Lipid species in wild-type mouse striatum by negative-ion LC-MS

Striatum was dissected from 6-month-old wild-type mice after perfusion with cold saline. Lipids were extracted with chloroform and methanol and profiled by reverse-phase LC-MS in negative ion mode. These animals are the controls in a study of cholesterol 24-hydroxylase (CYP46A1), the brain enzyme that converts cholesterol to 24-hydroxycholesterol. Raising CYP46A1 activity has usually been seen as neuroprotective. This study instead reports that CYP46A1 and 24-hydroxycholesterol worsen α-synuclein pathology and dopaminergic degeneration in Parkinson's disease models.

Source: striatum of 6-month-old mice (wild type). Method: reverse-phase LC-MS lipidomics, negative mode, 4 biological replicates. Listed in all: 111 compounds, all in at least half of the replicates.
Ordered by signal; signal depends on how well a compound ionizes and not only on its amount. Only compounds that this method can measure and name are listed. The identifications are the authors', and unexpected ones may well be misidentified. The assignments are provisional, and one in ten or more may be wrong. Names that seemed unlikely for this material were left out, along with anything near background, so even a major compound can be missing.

1. PC 16:0_18:1
2. PC 16:0_16:0
3. PC 18:0_18:1
4. PS 18:0_22:6
5. PE P-16:0/22:6
6. PC 16:0_20:4
7. PE 16:0_22:6
8. PE P-18:1/18:1
9. PE P-18:0/20:4
10. HexCer 42:1;O3
11. PE O-18:1_18:1
12. PC 16:0_22:6
13. HexCer 42:2;O3
14. PE 18:0_22:6
15. PI 18:0_20:4
16. FA 20:4
17. HexCer 40:1;O3
18. HexCer 41:1;O3
19. PE P-18:1/22:4
20. PE 18:0_20:4
21. PE 18:1_20:4
22. PC 16:0_18:0
23. SM 36:1;O2
24. PE 18:0_22:4
25. PE P-18:1/20:4
26. PS 18:0_18:1
27. PE O-18:1_22:6
28. PE 16:0_20:4
29. PC 18:1_18:1
30. PE 16:0_18:1
31. PC 18:1_20:4
32. PC 18:0_18:0
33. PE 18:1_18:1
34. PC 18:0_20:1
35. PC 16:0_18:2
36. PC 18:0_22:6
37. PE P-16:0/20:4
38. PC 16:0_16:1
39. PC 18:0_20:4
40. PS 18:0_22:4
41. PC 18:1_22:6
42. PC 16:0_20:3
43. Cer 18:1;O2/18:0
44. HexCer 40:2;O3
45. PI 16:0_20:4
46. PS 18:0_20:4
47. PE 18:1_22:6
48. HexCer 41:1;O2
49. SM 42:2;O2
50. HexCer 41:2;O3
51. SM 38:1;O2
52. PC 18:0_20:3
53. PC 18:1_20:1
54. LPC 16:0
55. PC 18:0_22:4
56. PC 16:0_22:4
57. PS 18:1_22:6
58. SM 34:1;O2
59. PG 16:0_18:1
60. PC 18:0_22:5
61. PS 16:0_18:1
62. PA 18:0_18:1
63. Cer 20:1;O2/18:0
64. Cer 18:1;O2/24:1
65. PI 18:0_18:1
66. LPE 18:0
67. PA 16:0_18:1
68. PI 18:0_22:6
69. SM 40:1;O2
70. PS 18:0_20:3
71. FA 22:4
72. HexCer 18:1;O2/18:0
73. LPC 18:1
74. LPC 18:0
75. LPE 22:6
76. PI 16:0_22:6
77. PE 18:0_22:5
78. PS 16:0_22:6
79. PA 18:0_20:4
80. LPE 20:4
81. HexCer 36:1;O3
82. SM 40:2;O2
83. LPE 18:1
84. LPE 16:0
85. Cer 18:1;O2/22:0
86. PC O-16:0/22:6
87. LPE O-18:1
88. PI 18:0_20:3
89. Cer 18:1;O2/16:0
90. PS 18:0_22:5
91. LPC 20:4
92. PG 18:1_18:1
93. PI 18:0_22:4
94. Cer 40:2;O2
95. LPC 22:6
96. SM 42:1;O2
97. Cer 18:1;O2/24:0
98. LPS 22:6
99. LPI 18:0
100. PI 38:6
101. PE 18:0_20:3
102. PA 16:0_22:6
103. LPE 22:4
104. HexCer 42:1;O2
105. PA 18:0_22:6
106. LPI 20:4
107. LPC 16:1
108. LPC 18:2
109. LPS 18:0
110. LPI 16:0
111. LPS 18:1

Phosphatidylcholine 16:0_18:1 leads the list, followed by PC 16:0_16:0 and PC 18:0_18:1. Species rich in docosahexaenoic acid (22:6) and arachidonic acid (20:4), such as PS 18:0_22:6 and ethanolamine plasmalogens, also rank high, a pattern typical of neural membranes. Hexosylceramides carrying an extra hydroxyl (O3) are prominent. These are most likely the galactosylceramides of myelin, from the fibre bundles that run through the striatum. Free arachidonic acid can rise after death through phospholipase activity, so its level may partly reflect handling.